12-HEPE

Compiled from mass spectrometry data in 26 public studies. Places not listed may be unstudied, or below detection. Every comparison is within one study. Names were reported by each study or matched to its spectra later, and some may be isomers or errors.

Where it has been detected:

blood serum (Mus musculus) — 8 studies
blood plasma (Mus musculus) — 3 studies
coelomic fluid (Azumapecten farreri) — 1 study
blood plasma (Homo sapiens) — 1 study
colostrum (Homo sapiens) — 1 study
platelets (Homo sapiens) — 1 study
blood serum (Homo sapiens) — 1 study
nasal mucus (Homo sapiens) — 1 study
heart left ventricle (Mus musculus) — 1 study
skin wound (Mus musculus) — 1 study
skin (Mus musculus) — 1 study
microglia (Mus musculus) — 1 study
colon (Mus musculus) — 1 study
bronchoalveolar lavage fluid (Mus musculus) — 1 study
placenta (Mus musculus) — 1 study
bronchoalveolar lavage fluid (Mus musculus with Influenza A virus) — 1 study
heart (Mus musculus) — 1 study
liver (Mus musculus) — 1 study
blood serum (Rattus norvegicus) — 1 study

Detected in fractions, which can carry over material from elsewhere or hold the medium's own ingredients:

platelets, releasate (Homo sapiens) — 1 study

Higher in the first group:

non-survivors vs survivors, after 72 h of CRRT [blood plasma of patients with sepsis-associated acute kidney injury receiving continuous renal replacement therapy]: 2.7-fold (n=22)
72 h of CRRT vs start of CRRT, in survivors [blood plasma of patients with sepsis-associated acute kidney injury receiving continuous renal replacement therapy]: 1.9-fold (n=21)
72 h of CRRT vs start of CRRT, in non-survivors [blood plasma of patients with sepsis-associated acute kidney injury receiving continuous renal replacement therapy]: 2.4-fold (n=25)
influenza PR8 infection (19 days) vs mock (PBS, 19 days) [bronchoalveolar lavage fluid of C57BL/6 mice]: 2.7-fold (n=4)
influenza PR8 infection (6 days) vs mock (PBS, 19 days) [bronchoalveolar lavage fluid of C57BL/6 mice]: 10-fold (n=4)
influenza PR8 infection (9 days) vs mock (PBS, 19 days) [bronchoalveolar lavage fluid of C57BL/6 mice]: 6.4-fold (n=4)
influenza PR8 infection (11 days) vs mock (PBS, 19 days) [bronchoalveolar lavage fluid of C57BL/6 mice]: 2.2-fold (n=4)
influenza PR8 infection (day 6) vs PBS mock [bronchoalveolar lavage fluid of C57BL/6 mice]: 3.8-fold (n=5)
influenza PR8 infection (day 9) vs PBS mock [bronchoalveolar lavage fluid of C57BL/6 mice]: 3.7-fold (n=5)
influenza X31 day 7 vs mock (PBS, day 13) [bronchoalveolar lavage fluid of C57BL/6 mice]: 2.6-fold (n=4)
influenza X31 day 10 vs mock (PBS, day 13) [bronchoalveolar lavage fluid of C57BL/6 mice]: 3.5-fold (n=4)
influenza X31 day 13 vs mock (PBS), both at day 13 [bronchoalveolar lavage fluid of C57BL/6 mice]: 4.3-fold (n=4)
influenza PR8 day 6 vs mock (PBS, day 13) [bronchoalveolar lavage fluid of C57BL/6 mice]: 4-fold (n=4)
influenza PR8 day 9 vs mock (PBS, day 13) [bronchoalveolar lavage fluid of C57BL/6 mice]: 3.3-fold (n=4)
collagen-related peptide 5 µg/ml (5 min) vs unstimulated [washed platelets isolated from blood of healthy human donors]: 7.8-fold (n=5)
thrombin 1 U/ml (5 min) vs unstimulated [supernatant (releasate) of washed platelets isolated from blood of healthy human donors]: 14-fold (n=5)
collagen-related peptide 1 µg/ml (5 min) vs unstimulated [supernatant (releasate) of washed platelets isolated from blood of healthy human donors]: 10-fold (n=5)
collagen-related peptide 5 µg/ml (5 min) vs unstimulated [supernatant (releasate) of washed platelets isolated from blood of healthy human donors]: 47-fold (n=5)

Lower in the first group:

Envigo (hyperparasitemia-susceptible) vs Jackson (resistant) vendor mice [blood serum of 7-week-old female C57BL/6 mice]: 1.9-fold (n=6)
ERRα knockout vs wild type [hearts of 15-week-old male FVB mice]: 2.1-fold (n=8)
ErbB2 knock-in plus ERRα knockout vs wild type [hearts of 15-week-old male FVB mice]: 2.4-fold (n=8)
ErbB2 knock-in plus ERRα knockout vs ErbB2 knock-in alone [hearts of 15-week-old male FVB mice]: 1.6-fold (n=8)